## Dihomo-linolenoylcholine

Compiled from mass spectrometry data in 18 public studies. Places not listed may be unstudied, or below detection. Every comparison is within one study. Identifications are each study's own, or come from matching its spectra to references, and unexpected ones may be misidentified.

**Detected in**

• blood plasma (Homo sapiens): 9 studies
• blood serum (Homo sapiens): 6 studies
• blood serum (Mus musculus): 2 studies

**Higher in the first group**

• transplant recipients at acute GvHD onset vs healthy sibling donors [EDTA blood plasma of adults]: 1.6× (n=12)
• high-fat diet vs standard diet, NQO1 transgenic [blood serum of adult male C57BL/6J mice]: 3.8× (n=5)

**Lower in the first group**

• after maximal exercise vs at rest, endurance athletes [venous blood serum of healthy adult men]: 7.8× (n=11)